**2-Methylbutyrylglycine**

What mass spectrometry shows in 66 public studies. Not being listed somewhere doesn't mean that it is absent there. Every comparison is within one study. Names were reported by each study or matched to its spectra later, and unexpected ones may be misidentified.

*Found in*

blood serum (Mus musculus); 13 studies
feces (Mus musculus); 5 studies
urine (Homo sapiens); 4 studies
feces (Homo sapiens); 4 studies
blood serum (Homo sapiens); 3 studies
blood plasma (Homo sapiens); 3 studies
blood plasma (Mus musculus); 3 studies
liver (Mus musculus); 3 studies
colon contents (Mus musculus); 2 studies
blood serum (Rattus norvegicus); 2 studies
blood serum (Sus scrofa); 2 studies
liver (Bos taurus); 1 study
rectal contents (Bos taurus); 1 study
blood serum (Bos taurus); 1 study
blood plasma (Bos taurus); 1 study
rumen fluid (Bos taurus); 1 study
milk (Bos taurus); 1 study
hindgut (Cyprinus carpio); 1 study
hindgut (Cyprinus carpio with Aeromonas hydrophila); 1 study
blood serum (Felis catus); 1 study
cecal contents (Gallus gallus); 1 study
HEK293 cells (Homo sapiens); 1 study
dried blood spot (Homo sapiens); 1 study
saliva (Homo sapiens); 1 study
breast milk (Homo sapiens); 1 study
thrombus (Homo sapiens); 1 study
tear fluid (Homo sapiens); 1 study
blood plasma (Homo sapiens with Trypanosoma brucei); 1 study
Panc 10.05 cells (Homo sapiens); 1 study
feces (Manis javanica with Manis pentadactyla); 1 study
blood serum (Moschus berezovskii); 1 study
heart left ventricle (Mus musculus); 1 study
intestinal contents (Mus musculus); 1 study
colorectal tumor (Mus musculus); 1 study
colonic contents (Mus musculus); 1 study
kidney (Mus musculus); 1 study
prostate (Mus musculus); 1 study
placenta (Mus musculus); 1 study
fetal serum (Mus musculus); 1 study
cecal contents (Rattus norvegicus); 1 study
blood plasma (Rattus norvegicus); 1 study
cervix (Sus scrofa); 1 study

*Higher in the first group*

calorie restriction (fasted overnight) vs ad libitum feeding (not fasted), in blood serum of 87-week-old female C57BL/6J mice: 5.2× (n=8)
calorie restriction in two meals (fasted overnight) vs ad libitum feeding (not fasted), in blood serum of 87-week-old female C57BL/6J mice: 4.2× (n=8)
4 h time-restricted feeding (fasted overnight) vs ad libitum feeding (not fasted), in blood serum of 87-week-old female C57BL/6J mice: 3.9× (n=7)
8 h time-restricted feeding (fasted overnight) vs ad libitum feeding (not fasted), in blood serum of 87-week-old female C57BL/6J mice: 3× (n=7)

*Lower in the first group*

high-fat high-sucrose diet vs low-fat low-sucrose diet, in liver of C57BL/6 mice: 1.6× (n=8)